== Polar metabolites in human head and neck squamous cell carcinoma edge versus matched non-tumour mucosa ==

Surgical samples were taken from the visible edge of head and neck squamous cell carcinomas and from normal mucosa at least 5 cm away in the same patients, then flash frozen. Polar metabolites were extracted and measured by hydrophilic interaction liquid chromatography–mass spectrometry in positive ion mode. S-adenosylmethionine (SAM) donates methyl groups to RNA, DNA and proteins and feeds polyamine synthesis, which releases 5'-methylthioadenosine as a by-product.

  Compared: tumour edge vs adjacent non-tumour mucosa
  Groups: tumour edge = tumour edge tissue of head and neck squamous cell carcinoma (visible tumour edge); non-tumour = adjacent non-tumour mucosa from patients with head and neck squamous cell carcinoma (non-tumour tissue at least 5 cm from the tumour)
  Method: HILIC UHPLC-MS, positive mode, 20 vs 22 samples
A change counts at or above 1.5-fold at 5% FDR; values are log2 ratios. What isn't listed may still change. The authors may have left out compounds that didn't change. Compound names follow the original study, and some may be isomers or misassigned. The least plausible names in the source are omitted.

Of 5 compounds tested, 2 were higher and none lower in “tumour edge” than in “non-tumour”.

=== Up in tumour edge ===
molecule	log2 fold change	q
5'-Methylthioadenosine	+1.4	0.003
1-Methyladenosine	+1.0	0.0007

5'-Methylthioadenosine and 1-methyladenosine, both higher at the tumour edge, arise from SAM-dependent reactions: polyamine synthesis and RNA methylation followed by RNA turnover. Edge samples lie close to non-tumour tissue, so they may contain a mix of tumour and surrounding stroma.